**CAR 3:0;DC**

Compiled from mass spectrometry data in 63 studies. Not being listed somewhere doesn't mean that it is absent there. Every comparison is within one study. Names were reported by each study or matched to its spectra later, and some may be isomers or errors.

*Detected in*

blood plasma (Homo sapiens) [9 studies]
blood serum (Mus musculus) [7 studies]
blood serum (Homo sapiens) [5 studies]
feces (Homo sapiens) [5 studies]
liver (Mus musculus) [5 studies]
urine (Homo sapiens) [4 studies]
breast milk (Homo sapiens) [2 studies]
gastrocnemius muscle (Mus musculus) [2 studies]
quadriceps muscle (Mus musculus) [2 studies]
brain (Mus musculus) [2 studies]
liver (Bos grunniens) [1 study]
HEK293 cells (Homo sapiens) [1 study]
colostrum (Homo sapiens) [1 study]
seminal plasma (Homo sapiens) [1 study]
patient-derived xenograft tumor (Homo sapiens with Mus musculus) [1 study]
breast tumor (Homo sapiens) [1 study]
meconium (Homo sapiens) [1 study]
MCF-7 cells (Homo sapiens) [1 study]
MDA-MB-231 cells (Homo sapiens) [1 study]
glioblastoma xenograft (Homo sapiens with Mus musculus) [1 study]
pancreas (Homo sapiens) [1 study]
Panc 10.05 cells (Homo sapiens) [1 study]
ISE6 cells (Ixodes scapularis) [1 study]
ISE6 cells (Ixodes scapularis with Anaplasma phagocytophilum) [1 study]
ISE6 cells (Ixodes scapularis with Borrelia burgdorferi) [1 study]
ISE6 cells (Ixodes scapularis with Rickettsia buchneri) [1 study]
anterior insular cortex (Macaca fascicularis) [1 study]
parietal cortex (Macaca fascicularis) [1 study]
primary visual cortex (Macaca fascicularis) [1 study]
colon (Macaca fascicularis) [1 study]
feces (Mus musculus) [1 study]
hepatocellular carcinoma (Mus musculus) [1 study]
lung (Mus musculus) [1 study]
blood plasma (Mus musculus) [1 study]
epididymal white adipose tissue (Mus musculus) [1 study]
skeletal muscle (Mus musculus) [1 study]
visceral white adipose tissue (Mus musculus) [1 study]
prostate (Mus musculus) [1 study]
placenta (Mus musculus) [1 study]
cecal contents (Mus musculus) [1 study]
cerebral cortex (Mus musculus) [1 study]
embryonic fibroblasts (Mus musculus) [1 study]
striatum (Mus musculus) [1 study]
heart (Mus musculus) [1 study]
cecal content (Rattus norvegicus) [1 study]
blood serum (Rattus norvegicus) [1 study]
placenta (Sus scrofa) [1 study]
heart (Sus scrofa) [1 study]

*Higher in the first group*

human feces; inflammatory bowel disease vs healthy controls: 7.1-fold (n=43)
feces of female C57BL/6J mice; antibiotic treatment vs untreated: 2-fold (n=8)
liver of adult male C57BL/6J mice; high-fat diet vs standard diet, wild type: 1.9-fold (n=5)
liver of adult male C57BL/6J mice; high-fat diet vs standard diet, NQO1 transgenic: 1.7-fold (n=5)
liver of C57BL/6 mice; postnatal day 56 vs postnatal day 21, vehicle-treated: 1.9-fold (n=6)
human urine; chronic kidney disease vs healthy: 2.1-fold (n=9)

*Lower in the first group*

cecal content of 7-week-old female C57BL/6 mice; Charles River (hyperparasitemia-susceptible) vs Jackson (resistant) vendor mice: 2.3-fold (n=6)
hearts of 15-week-old male FVB mice; ERRα knockout vs wild type: 1.5-fold (n=8)
hearts of 15-week-old male FVB mice; ErbB2 knock-in plus ERRα knockout vs wild type: 2.2-fold (n=8)
hearts of 15-week-old male FVB mice; ErbB2 knock-in plus ERRα knockout vs ErbB2 knock-in alone: 2.4-fold (n=8)
dorsolateral prostate lobes of 24-week-old FVB mice; Hi-MYC vs wild type, both on control diet: 2.4-fold (n=6)
dorsolateral prostate lobes of 24-week-old FVB mice; Hi-MYC vs wild type, both on high-fat diet: 2.3-fold (n=6)